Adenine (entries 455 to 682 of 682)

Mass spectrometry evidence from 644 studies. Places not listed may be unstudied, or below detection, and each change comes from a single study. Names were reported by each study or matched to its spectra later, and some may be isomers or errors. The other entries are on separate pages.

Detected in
* hot spring microbial mat (microbial community) | 1 study
* supragingival dental plaque (microbial community with Homo sapiens) | 1 study
* coastal seawater (microbial community) | 1 study
* lake water (microbial community) | 1 study
* rhizosphere soil (microbial community with Arachis hypogaea) | 1 study
* rhizosphere soil (microbial community with Glycine max) | 1 study

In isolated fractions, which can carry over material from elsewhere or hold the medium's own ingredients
* cultured cells, culture medium (Saccharomyces cerevisiae) | 3 studies
* cultured cells, culture medium (Enterococcus faecalis) | 2 studies
* cultured cells, culture medium (Enterococcus faecium) | 2 studies
* cultured cells, culture medium (Staphylococcus aureus) | 2 studies
* root exudate, root exudates (Achillea millefolium) | 1 study
* cultured cells, extracellular vesicles (Alicyclobacillus acidoterrestris) | 1 study
* root exudate, root exudates (Alopecurus pratensis) | 1 study
* leaf surface, surface wash (Arabidopsis thaliana) | 1 study
* root exudate, root exudates (Arrhenatherum elatius) | 1 study
* cultured cells, culture medium (Aspergillus fumigatus) | 1 study
* root apoplastic fluid, culture medium (Brassica rapa with Pseudomonas sp.) | 1 study
* root exudates (Brassica rapa) | 1 study
* duodenum, mucus (Camelus bactrianus) | 1 study
* jejunum, mucus (Camelus bactrianus) | 1 study
* ileum, mucus (Camelus bactrianus) | 1 study
* cultured cells, culture medium (Coscinodiscus radiatus with Marinobacter sp. CS1) | 1 study
* root exudate, root exudates (Dactylis glomerata) | 1 study
* flower, culture medium (Dendrobium officinale) | 1 study
* leaf, nanovesicles (Eruca vesicaria subsp. sativa) | 1 study
* cultured cells, cell extract (Escherichia coli) | 1 study
* cell lysate, cell extract (Escherichia coli) | 1 study
* cultured cells, culture medium (Escherichia coli) | 1 study
* root exudate, root exudates (Galium verum) | 1 study
* root, root exudates (Glycine max) | 1 study
* seawater, dissolved metabolites (Gorgonia ventalina) | 1 study
* fruit, extracellular vesicles (Hippophae rhamnoides) | 1 study
* glioblastoma stem cells, culture medium (Homo sapiens) | 1 study
* glioblastoma stem cells, culture medium (Homo sapiens with Rattus norvegicus) | 1 study
* red blood cells, erythrocytes (Homo sapiens) | 1 study
* cultured cells, culture medium (Lacticaseibacillus rhamnosus) | 1 study
* cultured cells, culture medium (Lactiplantibacillus plantarum) | 1 study
* leaf surface, surface exudates (Lactuca sativa with Escherichia coli) | 1 study
* leaf apoplast, apoplastic fluid (Lactuca sativa with Escherichia coli) | 1 study
* cultured cells, culture medium (Limosilactobacillus fermentum) | 1 study
* root exudate, root exudates (Lolium perenne) | 1 study
* root exudate, culture medium (Medicago sativa) | 1 study
* cultured cells, culture medium (Microcystis aeruginosa) | 1 study
* cultured cells, culture medium (Morganella morganii) | 1 study
* bone marrow-derived macrophages, culture medium (Mus musculus) | 1 study
* MSIE cells, culture medium (Mus musculus) | 1 study
* mammary epithelial organoids, culture medium (Mus musculus) | 1 study
* root exudate, root exudates (Plantago lanceolata) | 1 study
* seawater, dissolved metabolites (Plexaura homomalla) | 1 study
* root exudate, root exudates (Poa pratensis) | 1 study
* seawater, dissolved metabolites (Porites astreoides) | 1 study
* cultured cells, culture medium (Prochlorococcus marinus) | 1 study
* cultured cells, culture medium (Proteus mirabilis) | 1 study
* cultured cells, culture medium (Providencia stuartii) | 1 study
* seawater, dissolved metabolites (Pseudodiploria strigosa) | 1 study
* hydroponic culture solution, root exudates (Pseudostellaria heterophylla) | 1 study
* hydroponic culture solution, root exudates (Pseudostellaria heterophylla with Peucedanum praeruptorum) | 1 study
* seawater, dissolved metabolites (Ramicrusta textilis) | 1 study
* root exudate, root exudates (Ranunculus acris) | 1 study
* brain organoids, culture medium (Rattus norvegicus) | 1 study
* cultured cells, culture medium (Rhizopus microsporus) | 1 study
* cultured cells, extracellular vesicles (Shewanella oneidensis) | 1 study
* seawater, dissolved metabolites (Siderastrea siderea) | 1 study
* cultured cells, culture medium (Staphylococcus epidermidis) | 1 study
* cultured cells, culture medium (Staphylococcus saprophyticus) | 1 study
* cultured cells, culture medium (Streptomyces sp. HU2014) | 1 study
* cultured cells, culture medium (Thalassiosira pseudonana) | 1 study
* cultured cells, culture medium (Thalassiosira pseudonana with Ruegeria pomeroyi) | 1 study
* cultured cells, culture medium (Thalassiosira pseudonana with Stenotrophomonas sp. SKA14) | 1 study
* cultured cells, culture medium (Weissella confusa) | 1 study
* root exudate, root exudates (Zostera marina) | 1 study
* root exudate, root exudates (Zostera marina with Sulfitobacter alexandrii) | 1 study
* seawater, dissolved fraction (microbial community) | 1 study
* gut microbiome culture, culture medium (microbial community) | 1 study
* seawater, dissolved metabolites (microbial community) | 1 study
* biological soil crust, soil water (microbial community) | 1 study
* anaerobic digester, supernatant (microbial community) | 1 study

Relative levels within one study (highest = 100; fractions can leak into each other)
* Capsicum annuum: calyx 100, fruit stalk 95, placenta 59, pericarp 53, down to seed 31
* Camelus bactrianus: duodenum mucus 100, jejunum mucus 12, ileum mucus 10
* Homo sapiens: red blood cells 100, blood 79, blood plasma 27

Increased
* Newcastle disease virus infection (MOI 3, 24 h) vs mock — human A549 lung carcinoma cells — 1.9x (n=5)
* ovariectomy vs sham operation — blood serum of female Sprague-Dawley rats — 2.5x (n=8)
* ApcMin/+ vs wild type, both on a high-fat diet — blood serum of male mice on a 60% high-fat diet — 3.8x (n=6)
* acoziborole vs untreated, wild-type cells — cultured bloodstream-form Trypanosoma brucei Lister 427 cells — 5.7x (n=4)
* LPS (4 h) then ATP (30 min) vs unstimulated, wild type — culture supernatant of mouse bone marrow-derived macrophages — 3.1x (n=8)
* LPS (4 h) then ATP (30 min) vs unstimulated, Nlrp3 knockout — culture supernatant of mouse bone marrow-derived macrophages — 1.6x (n=8)
* postnatal day 56 vs postnatal day 21, vehicle-treated — mid-brain segment including basal ganglia of C57BL/6 mice — 1.6x (n=6)
* Charles River (hyperparasitemia-susceptible) vs Jackson (resistant) vendor mice — cecal content of 7-week-old female C57BL/6 mice — 13x (n=6)
* Envigo (hyperparasitemia-susceptible) vs Jackson (resistant) vendor mice — cecal content of 7-week-old female C57BL/6 mice — 34x (n=6)
* uric acid (6400 µmol/L, 48 h) vs MRS medium alone — conditioned MRS medium of Lacticaseibacillus rhamnosus M2b cultures — 1.7x (n=6)
* ASN2 deletion vs wild type, both 3 h in DMEM — Candida glabrata cells incubated in DMEM — 2.1x (n=6)
* 1 mM L-asparagine vs unsupplemented, both ASN2 deletion — Candida glabrata cells cultured in DMEM for 3 h — 2.9x (n=6)
* Sphingomonas paucimobilis-conditioned vs uninoculated LB medium — LB broth culture supernatant for Sphingomonas paucimobilis — 2.3x (n=3)
* nitrogen stress vs nutrient replete — cultured cells of the haptophyte Prymnesium (Chrysochromulina) polylepis CCMP1757 — 1.9x (n=3)
* strain KPC2 vs strain AJ218, both in RPMI 1640 medium — cells of Klebsiella pneumoniae clinical isolate KPC2 vs cells of Klebsiella pneumoniae clinical isolate AJ218 — 1.5x (n=6)
* stationary phase (1 d) vs exponential phase, on glucose — Escherichia coli K-12 cells grown in shake flasks — 5.8x (n=3)
* stationary phase (3 d) vs exponential phase, on glucose — Escherichia coli K-12 cells grown in shake flasks — 92x (n=3)
* old vs young cells, both in control medium for 3 days — cells of the diatom Coscinodiscus radiatus RCC 7277 (intracellular metabolites) — 3.2x (n=5)
* Marinobacter sp. CS1 filtrate vs control medium, young cells — cells of the diatom Coscinodiscus radiatus RCC 7277 (intracellular metabolites) — 1.8x (n=5)
* Marinobacter sp. CS1 filtrate vs control medium, young cells — culture medium of the diatom Coscinodiscus radiatus RCC 7277 (extracellular metabolites) — 14x (n=5)
* 15 min nitrogen starvation vs before starvation — wild-type Schizosaccharomyces pombe 972 h- cells grown in EMM2 medium — 3.2x (n=3)
* 30 min nitrogen starvation vs before starvation — wild-type Schizosaccharomyces pombe 972 h- cells grown in EMM2 medium — 3.7x (n=3)
* 60 min nitrogen starvation vs before starvation — wild-type Schizosaccharomyces pombe 972 h- cells grown in EMM2 medium — 3.1x (n=3)
* growth rate 0.2/h vs 0.1/h, both sulphate-limited — Saccharomyces cerevisiae FY1679 cells from chemostat cultures — 1.7x (n=3)
* 50 vs 30 days after pollination — embryos of developing Juglans mandshurica fruit — 3.2x (n=3)
* bacterial colonization vs germ-free, at 9 weeks — feces of gnotobiotic C57BL/6J mice — 200x (n=4)
* bacteria plus yeast colonization vs germ-free, at 9 weeks — feces of gnotobiotic C57BL/6J mice — 290x (n=4)
* bacteria plus yeasts vs yeasts alone, at 4 weeks — feces of gnotobiotic C57BL/6J mice — 42x (n=3)
* hypoxic-ischemic brain damage vs sham surgery, both given saline — colonic and rectal feces of neonatal Wistar rats — 5.9x (n=6)
* synbiotic-supplemented vs standard amino acid formula for 6 months, infants who outgrew the allergy — feces of infants with IgE-mediated cow's milk allergy — 5.1x (n=10)
* FCCP (2 h) vs DMSO vehicle — human Hep-G2 hepatoblastoma cells — 1.9x (n=4)
* BeeCom lacking Lactobacillus vs full BeeCom — hindguts of gnotobiotic Apis mellifera carnica worker bees — 2.5x (n=8)
* unilateral ureteral obstruction (14 days) vs sham, Insig1 flox/flox controls — left kidneys of male C57BL/6J mice — 1.5x (n=5)
* noon (12:00) vs night (2:00) sampling — planktonic microbiome from Lake Taihu surface water collected on 0.7 µm glass-fibre filters — 4x (n=4)
* noon (12:00) vs night (2:00) sampling — phytoplankton from Lake Taihu surface water collected with a 20 µm net — 2.1x (n=4)
* L4 larvae (from dolphin) vs L3 larvae (from hake) — whole larvae of the parasitic nematode Anisakis simplex — 3.6x (n=4)
* cultivar Hopi Red Dye vs Golden Giant — leaves of 2-month-old greenhouse-grown Amaranthus cruentus plants — 1.8x (n=3)
* X. translucens pv. translucens vs water infiltration, 24 h — mesophyll apoplastic fluid from leaves of barley (Hordeum vulgare cv. Morex) — 1.9x (n=4)
* high-fat diet vs standard diet, wild type — liver of adult male C57BL/6J mice — 1.5x (n=5)
* TCDD 10 µg/kg vs sesame oil vehicle (every 4 days for 28 days) — liver of female C57BL/6 mice — 3.1x (n=5)
* KMT9α siRNA knockdown vs control siRNA (72 h) — human PC-3M prostate cancer cells — 2.8x (n=6)
* RBP6 induction (day 4) vs uninduced — procyclic-form Trypanosoma brucei 29.13 cells carrying tetracycline-inducible RBP6 overexpression, grown in glucose-free SDM-80 — 3x (n=4)
* RBP6 induction (day 6) vs uninduced — procyclic-form Trypanosoma brucei 29.13 cells carrying tetracycline-inducible RBP6 overexpression, grown in glucose-free SDM-80 — 3.1x (n=4)
* RBP6 induction (day 8) vs uninduced — procyclic-form Trypanosoma brucei 29.13 cells carrying tetracycline-inducible RBP6 overexpression, grown in glucose-free SDM-80 — 2.7x (n=3)
* BCR knockout vs wild type, both with oligomycin (1 µM overnight) — human Ramos Burkitt lymphoma cells — 1.6x (n=4)
* severe vs mild rocky desertification — rhizosphere soil of Toona sinensis plantations in karst western Hunan — 3.8x (n=4)
* severe vs mild rocky desertification — rhizosphere soil of Cornus wilsoniana plantations in karst western Hunan — 3x (n=4)
* Ralstonia solanacearum inoculated vs uninoculated, both at 25 °C — rhizosphere soil of tomato (Solanum lycopersicum) plants — 2.4x (n=6)
* Ralstonia solanacearum inoculated vs uninoculated, both at 35 °C — rhizosphere soil of tomato (Solanum lycopersicum) plants — 3.9x (n=6)
* 35 °C vs 25 °C, both inoculated with Ralstonia solanacearum — rhizosphere soil of tomato (Solanum lycopersicum) plants — 1.6x (n=6)
* lactating cows vs growing heifers, normal period — rumen fluid of lactating Holstein cows vs rumen fluid of Holstein growing heifers — 4.7x (n=6)
* heat 45 °C for 5 h vs unstressed control — whole 11-day-old Arabidopsis thaliana Col-0 seedlings grown on agar plates — 2.7x (n=3)
* 2-day recovery after heat vs unstressed control — whole 11-day-old Arabidopsis thaliana Col-0 seedlings grown on agar plates — 3x (n=3)
* high-fat diet vs standard diet, wild type — skeletal muscle of adult male C57BL/6J mice — 1.9x (n=5)
* sonication 30 min at 20 °C vs no sonication — tempe made from Glycine max soybeans fermented with a Rhizopus starter — 2.6x (n=3)
* live G. vaginalis vs untreated — culture supernatant of human THP-1 monocytic cells — 2.4x (n=3)

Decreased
* day 21 vs day 10 of experimental autoimmune myocarditis, vehicle-treated — blood plasma of male BALB/c mice with experimental autoimmune myocarditis — 1.8x (n=6)
* Nitroproston vs saline vehicle, 2 min after i.v. injection — blood plasma of Chinchilla rabbits — 6.4x (n=6)
* Nitroproston vs saline vehicle, 8 min after i.v. injection — blood plasma of Chinchilla rabbits — 4.1x (n=6)
* Nitroproston vs saline vehicle, 18 min after i.v. injection — blood plasma of Chinchilla rabbits — 2.2x (n=6)
* Nitroproston vs saline vehicle, 24 min after i.v. injection — blood plasma of Chinchilla rabbits — 1.7x (n=6)
* total flavonoids of Rhizoma Drynariae (67.5 mg/kg/d) vs untreated, both ovariectomized — blood serum of female Sprague-Dawley rats — 2x (n=8)
* acoziborole-resistant vs wild type, both with acoziborole — cultured bloodstream-form Trypanosoma brucei Lister 427 cells — 3.6x (n=4)
* middle cerebral artery occlusion stroke vs sham surgery — brain of rats — 3.5x (n=6)
* DSS-induced colitis vs healthy control — cecal contents of C57 mice — 3.2x (n=8)
* antibiotic cocktail vs none, both with DHA — colonic contents of mice — 12x (n=6)
* antibiotic cocktail vs none, both with EPA — colonic contents of mice — 6.7x (n=6)
* ampicillin vs none, both with DHA — colonic contents of mice — 6x (n=6)
* ampicillin vs none, both with EPA — colonic contents of mice — 5.5x (n=6)
* vancomycin vs none, both with DHA — colonic contents of mice — 14x (n=6)
* ASN2 deletion vs wild type — Candida glabrata cells cultured in DMEM for 3 h — 2.9x (n=6)
* confrontation culture with fungal pathogen vs KH13 grown alone — mycelium of Streptomyces strain KH13 (Streptomyces virginiae) scraped from CPDA plates — 1.7x (n=3)
* Weissella confusa-conditioned medium vs fresh YPDM — culture supernatant of Saccharomyces cerevisiae F23 — 37x (n=3)
* after vs before S. cerevisiae F23 cultivation in Weissella-conditioned medium — culture supernatant of Saccharomyces cerevisiae F23 vs culture supernatant of Weissella confusa AR1038 grown in YPDM, filter-sterilized — 120x (n=3)
* pooled human serum vs RPMI 1640 medium — cells of Streptococcus pyogenes strain HKU419 (M1T1) — 1.6x (n=6)
* pooled human serum vs RPMI 1640 medium — cells of Streptococcus pyogenes strain 5448 (M1T1) — 3.7x (n=6)
* pooled human serum vs RPMI 1640 medium — cells of Streptococcus pyogenes strain SP444 (M4) — 1.7x (n=6)
* pooled human serum vs RPMI 1640 medium — cells of Streptococcus pyogenes strain PS003 (M77) — 1.6x (n=6)
* zinc stress vs untreated — Streptococcus pneumoniae D39 cells grown in chemically defined medium — 2.1x (n=6)
* spxB mutant vs wild type — Streptococcus pneumoniae D39 cells grown in chemically defined medium — 1.6x (n=6)
* spxB lctO double mutant vs wild type — Streptococcus pneumoniae D39 cells grown in chemically defined medium — 2x (n=6)
* fumarate vs glucose as carbon source — Escherichia coli K-12 cells grown in shake flasks — 2.5x (n=3)
* xylose vs glucose as carbon source — Escherichia coli K-12 cells grown in shake flasks — 2.8x (n=3)
* fluconazole-resistant vs fluconazole-sensitive strain, both untreated — Trichosporon asahii yeast cells cultured in YPD medium — 4.6x (n=6)
* live P. distasonis culture vs heat-killed inoculum (24 h in BHI) — BHI culture supernatant of Parabacteroides distasonis NSP007 — 5.6x (n=3)
* low-virulent vs high-virulent clinical strains — cells of clinical Acinetobacter baumannii isolates grown in LB medium to OD600 1.0 — 1.5x (n=10)
* E. coli-conditioned vs fresh DMEM/F12 medium — DMEM/F12 culture medium — 57x (n=5)
* 90 vs 30 days after pollination — embryos of developing Juglans mandshurica fruit — 8.2x (n=3)
* cefoperazone in drinking water vs clean water — feces of mice — 36x (n=5)
* 12 months vs 6 months, vaginally delivered non-allergic infants — feces of human infants at risk of allergy — 2.2x (n=39)
* DSS-induced colitis vs healthy — feces of mice — 9x (n=9)
* antibiotic treatment vs none, both PRV-infected (2 dpi) — feces of mice — 3.3x (n=4)
* high-fat diet vs control diet — feces of mice — 7.7x (n=3)
* sodium butyrate vs saline for 2 weeks, both after hypoxic-ischemic brain damage — colonic and rectal feces of neonatal Wistar rats — 2.7x (n=6)
* antibiotic treatment vs untreated — feces of female C57BL/6J mice — 110x (n=8)
* 6 h vs 1 h of fermentation — mung bean sour liquid, a traditionally fermented food — 24x (n=6)
* 12 h vs 1 h of fermentation — mung bean sour liquid, a traditionally fermented food — 18x (n=6)
* 24 h vs 1 h of fermentation — mung bean sour liquid, a traditionally fermented food — 22x (n=6)
* day 5 pre-fermentation vs day 0 steamed beans — black soybeans during Sojae Semen Praeparatum fermentation — 14x (n=3)
* day 20 post-fermentation vs day 0 steamed beans — black soybeans during Sojae Semen Praeparatum fermentation — 10x (n=3)
* fermentation day 5 vs day 0 — Huang Suan fermented vegetable made from young rapeseed pods and Allium chrysanthum — 4.7x (n=3)
* fermentation day 10 vs day 0 — Huang Suan fermented vegetable made from young rapeseed pods and Allium chrysanthum — 8.2x (n=3)
* fermentation day 15 vs day 0 — Huang Suan fermented vegetable made from young rapeseed pods and Allium chrysanthum — 5.6x (n=3)
* fermentation day 20 vs day 0 — Huang Suan fermented vegetable made from young rapeseed pods and Allium chrysanthum — 5.7x (n=3)
* black rice varieties vs brown rice varieties — mature unmilled grains of Asian rice (Oryza sativa) varieties — 1.6x (n=4)
* hd4 mutant vs wild type — dehusked grain of Hassawi red rice (Oryza sativa) — 2.4x (n=3)
* fumin mutant vs iso31 control — heads of mixed-sex adult Drosophila melanogaster on the iso31 background — 2.2x (n=5)
* redeye mutant vs iso31 control — heads of mixed-sex adult Drosophila melanogaster on the iso31 background — 4x (n=5)
* myocardial ischemia-reperfusion (infarct border zone) vs sham — left ventricular myocardium of male C57BL/6J mice — 2.7x (n=8)
* 2.5 mM metformin vs untreated (48 h), both in 5 mM glucose — human HepG2 hepatocellular carcinoma cells — 2.2x (n=6)
* mid-day (13:30 h) vs night (01:00 h) — top 5 mm of a hot spring chlorophototrophic microbial mat (Mushroom Spring, Yellowstone) — 1.7x (n=3)
* unilateral ischemia-reperfusion vs sham surgery (day 10) — kidney of adult male C57BL/6 mice — 3.2x (n=4)
* 40 vs 20 days after topping, field site LF — leaves of field-grown Nicotiana tabacum cv. K326 plants — 2.8x (n=3)
* muscle-specific Sdhaf4 knockout vs floxed littermate control — left ventricle of 8-week-old C57BL/6J mice — 1.7x (n=7)
* MMD knockout vs non-targeting control — human OVCAR-8 ovarian carcinoma cells — 1.5x (n=3)
* Hi-MYC vs wild type, both on control diet — dorsolateral prostate lobes of 24-week-old FVB mice — 6.4x (n=6)
* Hi-MYC vs wild type, both on high-fat diet — dorsolateral prostate lobes of 24-week-old FVB mice — 6.5x (n=6)
* clenbuterol (5 days) vs regular water, both 60 min after i.p. glucose — quadriceps muscle of adult male C57BL/6NTac mice — 1.6x (n=7)
* H. pylori PMSS1 infection vs uninfected — mouse RAW 264.7 macrophage cells — 4x (n=4)
* tobacco–safflower rotation at Longpan vs soybean–safflower rotation at Chenghai — rhizosphere soil of flowering safflower (Carthamus tinctorius) in field plots in Yunnan — 3.2x (n=6)
* apple orchard intercropping at Lijiang vs soybean–safflower rotation at Chenghai — rhizosphere soil of flowering safflower (Carthamus tinctorius) in field plots in Yunnan — 3.4x (n=6)
* flowering vs vegetative stage (root) — roots of Peucedanum praeruptorum plants — 2.4x (n=3)
* fruiting vs vegetative stage (root) — roots of Peucedanum praeruptorum plants — 6x (n=3)
* glutinous cultivar GJH1 vs non-glutinous cultivar BTx623 — developing grains of Sorghum bicolor 32 days after flowering — 3.1x (n=3)
* 42 vs 28 days after flowering, cultivar Nipponbare — developing grains of field-grown rice (Oryza sativa) — 2x (n=4)
* 14 vs 7 days after flowering, cultivar 9311 — developing grains of field-grown rice (Oryza sativa) — 9.3x (n=4)
* cultivar Hopi Red Dye vs Golden Giant — mature grains of Amaranthus cruentus — 2.9x (n=3)
* acute wound edge day 1 vs unwounded skin — skin biopsies from the lower leg of older human adults — 2.1x (n=13)
* acute wound edge day 7 vs unwounded skin — skin biopsies from the lower leg of older human adults — 1.8x (n=13)
* flowering vs vegetative stage (stem) — stems of Peucedanum praeruptorum plants — 3.9x (n=3)
* fruiting vs vegetative stage (stem) — stems of Peucedanum praeruptorum plants — 5.7x (n=3)
* 120 d storage at 12 °C vs at harvest — taproots of greenhouse-grown sugarbeet (Beta vulgaris) plants — 2.4x (n=6)
* storage at 12 °C vs 5 °C, both for 120 d — taproots of greenhouse-grown sugarbeet (Beta vulgaris) plants — 2x (n=6)
* 2-deoxyglucose (24 h) vs untreated — human glioblastoma UVW cells expressing the noradrenaline transporter — 1.9x (n=4)
* 2-deoxyglucose plus metformin (24 h) vs untreated — human glioblastoma UVW cells expressing the noradrenaline transporter — 3.6x (n=4)
* 2-deoxyglucose plus metformin vs 2-deoxyglucose alone — human glioblastoma UVW cells expressing the noradrenaline transporter — 1.8x (n=4)

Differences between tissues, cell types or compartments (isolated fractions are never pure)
* anterior insular cortex vs parietal cortex — cerebral cortex of adult crab-eating macaques — 2.1x higher (n=5)
* calyx vs pericarp — Capsicum annuum — 1.9x higher (n=3)
* colonic vs duodenal contents, control mice — Mus musculus — 3.4x higher (n=6)
* ileal vs duodenal Peyer's patches — Camelus bactrianus mucus — 7.1x lower (n=6)
* leaf vs fine root — Festuca rubra — 1.6x higher (n=21)
* leaf vs fine root — Knautia arvensis — 2.9x lower (n=24)
* leaf vs fine root — Plantago media — 2.3x higher (n=32)
* red blood cell fraction vs plasma — Homo sapiens — 2.3x higher (n=4)
* renal medulla vs renal cortex, wild type — Mus musculus — 1.6x higher (n=11)
* root vs leaf, vegetative stage — Peucedanum praeruptorum — 4.6x higher (n=3)
* seed vs pericarp — Capsicum annuum — 1.6x lower (n=3)
* stem vs leaf, vegetative stage — Peucedanum praeruptorum — 3.4x higher (n=3)